**MG 20:4**

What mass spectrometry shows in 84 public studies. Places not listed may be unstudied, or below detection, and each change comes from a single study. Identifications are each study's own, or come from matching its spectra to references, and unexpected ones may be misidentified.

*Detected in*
* blood plasma (Homo sapiens); 9 studies
* blood serum (Mus musculus); 9 studies
* blood serum (Homo sapiens); 5 studies
* feces (Mus musculus); 4 studies
* colon (Mus musculus); 3 studies
* brain (Mus musculus); 3 studies
* liver (Mus musculus); 3 studies
* blood serum (Rattus norvegicus); 3 studies
* HEK293 cells (Homo sapiens); 2 studies
* breast milk (Homo sapiens); 2 studies
* intestinal contents (Mus musculus); 2 studies
* cecal contents (Mus musculus); 2 studies
* gastrocnemius muscle (Mus musculus); 2 studies
* blood plasma (Mus musculus); 2 studies
* quadriceps muscle (Mus musculus); 2 studies
* blood serum (Sus scrofa); 2 studies
* liver (Aquarana catesbeiana); 1 study
* liver (Capra hircus); 1 study
* liver (Eleutheronema tetradactylum); 1 study
* blood plasma (Gallus gallus); 1 study
* blood plasma (Gallus gallus with Mycoplasma synoviae); 1 study
* cecum (Gallus gallus); 1 study
* HEK293T cells (Homo sapiens); 1 study
* colostrum (Homo sapiens); 1 study
* bronchial epithelial lining fluid (Homo sapiens); 1 study
* Ramos cells (Homo sapiens); 1 study
* feces (Homo sapiens); 1 study
* PC-3M cells (Homo sapiens); 1 study
* patient-derived xenograft tumor (Homo sapiens with Mus musculus); 1 study
* breast tumor (Homo sapiens); 1 study
* meconium (Homo sapiens); 1 study
* glioblastoma xenograft (Homo sapiens with Mus musculus); 1 study
* OVCAR-8 cells (Homo sapiens); 1 study
* cerebral cortex (Homo sapiens); 1 study
* pancreas (Homo sapiens); 1 study
* Panc 10.05 cells (Homo sapiens); 1 study
* anterior insular cortex (Macaca fascicularis); 1 study
* parietal cortex (Macaca fascicularis); 1 study
* primary visual cortex (Macaca fascicularis); 1 study
* hippocampus (Mus musculus); 1 study
* jejunal contents (Mus musculus); 1 study
* ileal contents (Mus musculus); 1 study
* colon contents (Mus musculus); 1 study
* hepatocellular carcinoma (Mus musculus); 1 study
* tear fluid (Mus musculus); 1 study
* MSIE cells (Mus musculus); 1 study
* lung (Mus musculus); 1 study
* gut contents (Mus musculus); 1 study
* lens fiber cells (Mus musculus); 1 study
* epididymal white adipose tissue (Mus musculus); 1 study
* skeletal muscle (Mus musculus); 1 study
* visceral white adipose tissue (Mus musculus); 1 study
* embryonic stem cells (Mus musculus); 1 study
* prostate (Mus musculus); 1 study
* placenta (Mus musculus); 1 study
* fetal serum (Mus musculus); 1 study
* cerebral cortex (Mus musculus); 1 study
* brown adipose tissue (Mus musculus); 1 study
* embryonic fibroblasts (Mus musculus); 1 study
* striatum (Mus musculus); 1 study
* heart (Mus musculus); 1 study
* abdominal aorta (Oryctolagus cuniculus); 1 study
* lung (Rattus norvegicus); 1 study
* heart (Sus scrofa); 1 study

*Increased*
* human EDTA blood plasma from adults in HLA-identical sibling stem cell transplant pairs; transplant recipients at acute GVHD onset vs healthy sibling donors: 2x (n=26)
* feces of female C57BL/6J mice; antibiotic treatment vs untreated: 4.3x (n=8)
* immortalized mouse small intestinal epithelial (MSIE) cells; 2 mM butyrate (2 days) vs untreated: 3.7x (n=4)
* human PC-3M prostate cancer cells; KMT9α siRNA knockdown vs control siRNA (72 h): 2.2x (n=6)
* skin biopsies from the lower leg of older human adults; chronic venous ulcer edge vs unwounded skin: 4.6x (n=9)

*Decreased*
* blood serum of 87-week-old female C57BL/6J mice; calorie restriction (fasted overnight) vs ad libitum feeding (not fasted): 2.2x (n=8)
* blood serum of 87-week-old female C57BL/6J mice; calorie restriction in two meals (fasted overnight) vs ad libitum feeding (not fasted): 1.6x (n=8)
* blood serum of 87-week-old female C57BL/6J mice; 4 h time-restricted feeding (fasted overnight) vs ad libitum feeding (not fasted): 1.6x (n=7)
* immortalized mouse embryonic fibroblasts (Pkm2 floxed, Cre-ER); Pkm2 knockout (4-hydroxytamoxifen-induced Cre-ER) vs wild type: 2x (n=4)
* intestinal contents of male C57BL/6J mice; 24 h fasting vs ad libitum feeding: 9.1x (n=5)
* pancreatic tissue from patients with pancreatic ductal adenocarcinoma; PDAC tumor vs non-tumor pancreatic tissue: 4.9x (n=33)